## Phospholipids and ceramides in human blood plasma at rest (negative-ion LC-MS)

Blood plasma was taken from young male wildland firefighters before a 45-minute strenuous hike over hilly terrain in full gear weighing 9 to 20 kg. Blood was drawn into EDTA tubes, and lipids were extracted with chloroform and methanol and measured by reverse-phase LC-MS/MS in negative-ion mode. This mode mainly detects ethanolamine and inositol phospholipids and ceramides; choline lipids and neutral lipids are covered in positive mode.

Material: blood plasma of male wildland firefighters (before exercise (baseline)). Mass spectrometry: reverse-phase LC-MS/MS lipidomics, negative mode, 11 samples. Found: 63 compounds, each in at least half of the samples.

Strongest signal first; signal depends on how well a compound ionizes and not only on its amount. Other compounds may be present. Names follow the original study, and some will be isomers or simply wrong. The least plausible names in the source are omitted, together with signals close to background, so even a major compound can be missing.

PE P-18:0_20:4
PE P-16:0/20:4
PE 18:0_18:2
PI 18:0_20:4
PE P-18:1_20:4
PE P-18:0_18:2
PE 18:0_20:4
LPE 20:4
Cer 18:1;O2/24:0
PE P-18:0/22:6
LPE 18:2
PE P-16:0/22:6
PI 18:0_18:2
PE 16:0_20:4
PE P-16:0/18:2
PE 16:0_18:2
PE 18:0_18:1
PE 16:0_22:6
PE P-18:0/18:1
PE P-18:1/18:2
PI 18:0_18:1
PI 18:0_20:3
PE 18:1_18:2
PE P-16:0/18:1
PE O-18:0_20:4
Cer 18:1;O2/24:1
PE O-16:0/20:4
PE P-18:0_20:5 or PE P-16:0_22:5
Cer 18:1;O2/22:0
PE 18:1_20:4
Cer 18:1;O2/23:0
PE P-18:1/20:5
PE 16:0_18:1
PE 18:0_22:6
PE P-18:1/22:6
PE 18:1_18:1
PE P-18:0/20:3
PE P-18:0/22:5
LPE 22:6
PE O-16:0/22:6
PE P-16:0/22:4
PI 16:0_18:1
PE P-18:1/18:1
LPE 18:0
PE P-16:0/20:5
PE 18:0_20:3
PI 16:0_20:4
LPE 16:0
PI 16:0_18:2
Cer 18:1;O2/16:0
PE P-18:0/22:4
PI 18:1_18:1
PI 18:0_22:6
PI 18:1_20:4
LPI 18:0
Cer 18:0;O2/24:0
PI 18:1_18:2
Cer 18:2;O2/23:0
PE 18:2_18:2
LPE 20:5
LPI 20:4
PI 16:0_20:3
PE 16:0_20:5

Arachidonate-containing ethanolamine plasmalogens such as PE P-18:0_20:4 and PE P-16:0/20:4 lead the list, alongside diacyl PE and PI 18:0_20:4. The ceramides are dominated by very-long-chain species (24:0, 24:1, 22:0, 23:0), with Cer 16:0 much lower.